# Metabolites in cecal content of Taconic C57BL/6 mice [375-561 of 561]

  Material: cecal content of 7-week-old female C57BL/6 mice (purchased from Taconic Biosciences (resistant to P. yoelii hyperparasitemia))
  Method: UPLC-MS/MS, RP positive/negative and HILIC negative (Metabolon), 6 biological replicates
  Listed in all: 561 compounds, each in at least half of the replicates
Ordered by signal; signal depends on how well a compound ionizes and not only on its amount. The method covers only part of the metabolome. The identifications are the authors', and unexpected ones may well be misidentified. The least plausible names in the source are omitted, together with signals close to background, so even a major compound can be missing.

  SM 18:0;O2/16:0 (tentative)
  2-Hydroxymyristic acid
  CAR 3:0;DC
  5-Methyl-2'-deoxycytidine
  PC 16:0_20:4
  Sarcosine
  gamma-Glu-Gly
  S-Sulfocysteine
  N-Acetylmuramic acid
  Quinolinic acid
  Quinic acid
  N-Monomethylarginine
  PE P-16:0/18:1 (tentative)
  Valerylglycine
  Deoxyguanosine
  Taurodeoxycholic acid
  PE 18:0_18:2 (tentative)
  LPC 18:2
  4-Hydroxycinnamic acid
  LPG 18:0
  alpha-Tocotrienol
  Maltotriose
  PC 16:0_16:0
  Sinapic acid
  Heme
  Deoxyuridine
  Guanidoacetic acid
  Sebacic acid
  Carnosine
  Dodecanedioic acid
  LPS 18:0 (tentative)
  Tricarballylic acid
  Cystine
  Octadecanedioic acid
  Phenylacetic acid
  Campesterol
  Valeric acid
  Undecanedioic acid
  Diaminopimelic acid
  Ergothioneine
  Orotic acid
  3-(3-Hydroxyphenyl)propionic acid sulfate
  gamma-Glu-Ala
  DG 16:0_16:0 (tentative)
  Homoserine
  Retinol
  gamma-Glu-Met
  6-Oxolithocholic acid
  2-Methylcitric acid or Homocitric acid
  3-Hydroxysebacic acid
  myo-Inositol
  N2,N6-Diacetyllysine
  Glycerophosphoglycerol
  Deoxyadenosine
  Hexadecanedioic acid
  6-Oxopiperidine-2-carboxylic acid
  LPE 18:2 (tentative)
  N-Formylphenylalanine
  PE 18:0_18:1
  SM 33:1;O2 (tentative)
  2-Hydroxybutyric acid or 2-Hydroxyisobutyric acid
  3-Hydroxymyristic acid
  PC 18:0_20:4
  LPE 18:1
  Guanidinosuccinic acid
  Enterodiol
  Cysteic acid
  Biliverdin
  Carbamoylaspartic acid
  N,N'-Diacetylchitobiose
  PC 18:0_18:1
  PE 18:2_18:2 (tentative)
  Arabitol or Xylitol
  3-Hydroxybutyric acid
  Homocysteine
  Isobutyrylglycine
  dCMP
  LPA 16:0
  Pseudouridine
  Glycerophosphoinositol (tentative)
  4-Methyl-5-thiazoleethanol
  Xanthurenic acid
  Galactitol
  LPE P-16:0 (tentative)
  N-Oleoyl taurine
  PE P-16:0/20:4 (tentative)
  Indole-3-acetic acid
  LPA 18:0
  Phenethylamine
  Argininosuccinic acid
  5-Methyluridine
  PE P-18:0/20:4 (tentative)
  MG 22:6
  LPA 18:1
  LPI 16:0
  Thr-Phe
  Tryptamine
  Dimethylmalonic acid
  MG 20:3
  gamma-Glu-His
  7,12-Diketolithocholic acid
  PE 18:0_20:4
  PE P-16:0/18:2 (tentative)
  Taurohyodeoxycholic acid
  PE 18:1_18:2 (tentative)
  PC 18:2_20:4 (tentative)
  DG 18:1_20:4 (tentative)
  Oxindole
  N-Acetyl-beta-alanine
  3-Hydroxydecanoic acid
  AMP
  PC 16:0_16:1 (tentative)
  Uric acid
  Pimelic acid
  N-Acetylcitrulline
  LPS 16:0 (tentative)
  MG 20:5 (tentative)
  MG 20:4
  Pyruvic acid
  2-Hydroxyphenylacetic acid
  Lactose
  3-Ureidopropionic acid
  3-Hydroxydodecanoic acid
  gamma-Glu-Phe
  Xanthosine
  Naringenin
  Allantoin
  Palmitoylcholine
  3,5-Dihydroxybenzoic acid
  Pantethine
  N-Palmitoylglycine
  Soyasaponin III
  Kynurenine
  2-Oxo-4-methylthiobutanoic acid
  3-Hydroxyisovaleric acid
  Cysteinesulfinic acid
  Methionine sulfone
  LPE P-18:1 (tentative)
  Pantetheine 4'-phosphate
  dAMP
  Phytic acid
  gamma-Glu-Leu
  SM 18:1;O2/18:0
  N-Acetylglucosaminylasparagine
  Docosanedioic acid
  Sucrose
  LPI 18:0
  Tetradecanedioic acid
  3-Hydroxyoctanoic acid
  Hydrocinnamic acid
  5-Hydroxyindoleacetic acid
  Pterin
  2-Aminoethylphosphonic acid
  3-Hydroxyhexanoic acid
  Indole-3-carboxylic acid
  Hypotaurine
  Soyasaponin I
  Biochanin A
  N-Stearoyltaurine
  Dihydroorotic acid
  2-Hydroxylauric acid
  2-Hydroxydecanoic acid
  Allothreonine
  FMN
  PI 16:0_18:2
  3beta-Hydroxy-5-cholestenoic acid
  Oleoylcholine
  6-Hydroxynicotinic acid
  Enterolactone
  Chiro-inositol
  N-Acetylaspartylglutamic acid
  Glycocholic acid
  N6,N6-Dimethyladenosine
  Phenylacetylglutamine
  3-Methyladipic acid
  Ribitol
  FAD
  3beta-Hydroxy-5-cholenoic acid
  gamma-Glu-Tyr
  N-Glycolylneuraminic acid
  Tyrosol
  p-Cresol sulfate
  Orotidine
  Succinyladenosine
  Indole
  LPE 18:0 (tentative)
  2-Aminophenol sulfate